N1,N8-Diacetylspermidine

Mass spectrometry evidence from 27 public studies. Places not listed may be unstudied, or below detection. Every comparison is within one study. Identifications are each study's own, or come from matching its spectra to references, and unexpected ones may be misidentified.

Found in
feces (Homo sapiens)  7 studies
saliva (Homo sapiens)  4 studies
feces (Mus musculus)  4 studies
blood plasma (Homo sapiens)  2 studies
SiHa cells (Homo sapiens)  1 study
HK-2 cells (Homo sapiens)  1 study
HEK293 cells (Homo sapiens)  1 study
colon (Homo sapiens)  1 study
blood serum (Homo sapiens)  1 study
cecal contents (Mus musculus)  1 study
blood serum (Mus musculus)  1 study
stomach (Mus musculus)  1 study
colon (Rattus norvegicus)  1 study
cecal content (Rattus norvegicus)  1 study

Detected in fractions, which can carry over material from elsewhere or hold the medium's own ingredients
gastric cancer organoids, culture medium (Homo sapiens)  1 study

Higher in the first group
serum of adult sepsis patients; carbapenem-susceptible K. pneumoniae sepsis vs culture-negative sepsis: 1.7-fold (n=15)
serum of adult sepsis patients; carbapenem-resistant K. pneumoniae sepsis vs culture-negative sepsis: 1.6-fold (n=15)
right colon tissue from colorectal cancer patients; right-sided mucinous adenocarcinoma vs normal right colon: 2.5-fold (n=10)
human SiHa cervical cancer cells; Lactobacillus crispatus transwell co-culture (48 h) vs no bacteria: 3.9-fold (n=8)